PC O-34:4

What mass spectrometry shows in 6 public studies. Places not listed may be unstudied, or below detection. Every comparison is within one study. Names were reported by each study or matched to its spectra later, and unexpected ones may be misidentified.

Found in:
Huh7 cells (Homo sapiens) | 1 study
colorectal tumor (Homo sapiens) | 1 study
DLD-1 cells (Homo sapiens) | 1 study
blood plasma (Homo sapiens) | 1 study
heart (Mus musculus) | 1 study
ovary (Mytilus edulis) | 1 study
testis (Mytilus edulis) | 1 study

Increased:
Taz knockout vs wild type, both on control chow, in heart of mice: 1.9x (n=6)